Title: PE 20:4/P-18:0

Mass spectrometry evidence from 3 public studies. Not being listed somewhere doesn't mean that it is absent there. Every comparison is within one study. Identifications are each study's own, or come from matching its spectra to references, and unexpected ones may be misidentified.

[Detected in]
blood plasma (Homo sapiens)  1 study
AGS cells (Homo sapiens)  1 study
liver (Mus musculus)  1 study